**Polar metabolites detected in shoots of control Lotus japonicus MG-20 plants**

MG-20 (Miyakojima) is the second widely used ecotype of the model legume Lotus japonicus and differs genetically from the Gifu reference line. Plants were grown in soil for 32 days on nutrient solution without added salt. Complete shoots were then harvested mid-light period and profiled for polar metabolites by gas chromatography–mass spectrometry after derivatization.

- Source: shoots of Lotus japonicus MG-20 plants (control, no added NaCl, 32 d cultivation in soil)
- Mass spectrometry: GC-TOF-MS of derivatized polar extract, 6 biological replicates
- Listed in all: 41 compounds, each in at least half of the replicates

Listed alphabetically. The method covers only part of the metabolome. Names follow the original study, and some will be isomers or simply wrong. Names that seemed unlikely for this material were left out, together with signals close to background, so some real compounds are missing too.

Name	Detected in
2-Isopropylmalic acid	6/6
3-Hydroxy-3-methylglutaric acid	6/6
4-Hydroxybenzoic acid	6/6
4-Hydroxycinnamic acid	6/6
4-O-Methyl-myo-inositol	6/6
Alanine	6/6
Asparagine	6/6
Aspartic acid	6/6
beta-Alanine	6/6
cis-Aconitic acid	6/6
Citramalic acid	6/6
Citric acid	6/6
Dehydroascorbic acid	6/6
Erythritol	6/6
Erythronic acid	6/6
Ferulic acid	6/6
Fructose	6/6
Fumaric acid	6/6
GABA	6/6
Galactaric acid	6/6
Galactinol	6/6
Galactonic acid	6/6
Glucaric acid	6/6
Glucose	6/6
Glutamic acid	6/6
Glyceric acid	6/6
Glycerophosphoglycerol	6/6
Lysine	6/6
Maltose	5/6
Methyl glucoside	6/6
myo-Inositol	6/6
Phosphate	6/6
Pinitol	6/6
Putrescine	6/6
Quinic acid	6/6
Raffinose	6/6
Serine	6/6
Sucrose	6/6
Threonic acid	6/6
Threonic acid 1,4-lactone	6/6
Threonine	6/6

Central metabolism is well represented, including tricarboxylic acid cycle acids, sugars and amino acids such as asparagine, aspartate, glutamate, serine and threonine. The legume cyclitols pinitol and 4-O-methyl-myo-inositol and the phenolic acids ferulic and 4-hydroxycinnamic acid were also detected. The list is not ranked.